Title: Small molecules annotated in human dried blood spots by positive-mode non-targeted LC-HRMS

Dried blood spots are small volumes of whole blood dried on filter-paper cards, long used for newborn metabolic screening and now explored for exposure biomonitoring. Spots from adult volunteers, some self-collected from the fingertip and some pipetted from venous blood, were extracted with several protocols. The extracts were analysed by reverse-phase liquid chromatography with high-resolution mass spectrometry in positive ion mode. Compounds were annotated against public spectral libraries.

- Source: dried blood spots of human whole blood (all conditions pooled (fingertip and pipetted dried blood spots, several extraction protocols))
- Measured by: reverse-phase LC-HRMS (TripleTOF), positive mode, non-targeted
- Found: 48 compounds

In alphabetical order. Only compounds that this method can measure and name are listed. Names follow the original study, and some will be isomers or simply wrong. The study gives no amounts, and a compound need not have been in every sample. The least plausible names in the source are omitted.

- 4-Pyridoxic acid
- 5'-Methylthioadenosine
- 5-Aminovaleric acid betaine
- 7-Methylguanine
- Adenosine
- Caffeine
- CAR 10:0
- CAR 12:0
- CAR 14:0
- CAR 18:0
- CAR 18:1
- CAR 2:0
- CAR 3:0
- CAR 4:0
- CAR 5:0
- CAR 6:0
- CAR 8:0
- Carnitine
- Choline
- Creatine
- Creatinine
- Glutamic acid
- Glycerophosphocholine
- Glycocholic acid
- Hippuric acid
- Indole-3-propionic acid
- Inosine
- Kynurenic acid
- Kynurenine
- Leucine or Isoleucine
- LPC 15:0
- LPC 16:0
- LPC 18:0
- LPC 18:1
- LPC 18:2
- LPC 18:3
- Lysine
- Methionine
- N-Methylhistidine
- N6,N6,N6-Trimethyllysine
- Nicotinamide
- Phenylacetylglutamine
- Proline
- Stachydrine
- Theobromine
- Tryptophan
- Tyrosine
- Uracil

A series of acylcarnitines from acetylcarnitine (CAR 2:0) to stearoylcarnitine (CAR 18:0) was annotated, the same class of markers used in newborn screening for fatty acid oxidation disorders. Lysophosphatidylcholines with common fatty acyl chains were also annotated. Dietary compounds are represented too: caffeine and theobromine from coffee, tea or cocoa, and stachydrine, a betaine found in citrus fruit.